Title: Metabolites detected in Fusarium oxysporum mycelia by negative-mode reverse-phase LC-MS

Fusarium oxysporum causes root rot of Polygonatum kingianum, a medicinal plant. Mycelia of the wild type, a deletion mutant of the heat shock transcription factor gene FoHsf1, and a complemented strain were harvested in logarithmic growth, extracted with methanol-water, and profiled by untargeted LC-MS in negative ion mode. This list gives the compounds identified across all samples together, without amounts.

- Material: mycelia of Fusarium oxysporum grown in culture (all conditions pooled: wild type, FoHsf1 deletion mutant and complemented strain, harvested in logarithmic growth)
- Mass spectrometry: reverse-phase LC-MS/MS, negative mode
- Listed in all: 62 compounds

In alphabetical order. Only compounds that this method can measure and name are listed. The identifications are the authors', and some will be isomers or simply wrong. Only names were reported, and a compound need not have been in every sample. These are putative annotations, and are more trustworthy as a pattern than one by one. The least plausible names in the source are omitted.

- 2-Isopropylmalic acid
- 9-HODE
- Aconitic acid
- Adenine
- Adenylosuccinic acid
- ADP
- ADP-ribose
- Ala-Ala
- Asparagine
- Aspartic acid
- Cytidine
- Deoxycytidine
- Dihydroxyacetone phosphate
- dTMP
- gamma-Glu-Gly
- gamma-Glu-Leu
- gamma-Glu-Val
- Gluconic acid
- Glycerophosphoethanolamine
- Glycerophosphoinositol
- GMP
- Guanosine
- His-Gly
- Inosine
- Isocitric acid
- LPE 16:0
- LPE 16:1
- LPE 18:0
- LPE 18:2
- Malic acid
- Mannose 6-phosphate
- myo-Inositol
- N-Acetylglucosamine 6-phosphate
- N2-Acetylornithine
- PA 16:0_18:2
- PA 16:0_18:3
- PA 18:0_18:2
- PA 18:2_18:2
- Pantetheine
- Pantothenic acid
- PE 16:0_18:2
- PE 16:0_18:3
- PE 18:2_18:3
- PG 16:0_18:2
- Phosphoethanolamine
- PI 16:0_18:2
- PI 18:2_18:2
- PI 18:2_18:3
- PS 16:0_18:2
- PS 18:2_18:2
- Pyrophosphate
- Ribose 5-phosphate
- Sedoheptulose 7-phosphate
- Ser-Trp
- Trp-Ser
- Tryptophan
- UDP-glucose
- UDP-N-acetylglucosamine
- UMP
- Uridine
- Val-Ala
- Xanthine

The identifications cover the TCA cycle (aconitic, isocitric and malic acid), the pentose phosphate pathway (ribose 5-phosphate, sedoheptulose 7-phosphate), nucleotides and nucleotide sugars such as UDP-glucose and UDP-N-acetylglucosamine. The lipids are mainly phospholipids and lysophospholipids with 16:0, 18:2 and 18:3 chains, the fatty acids typical of filamentous fungi. Several gamma-glutamyl dipeptides were also identified.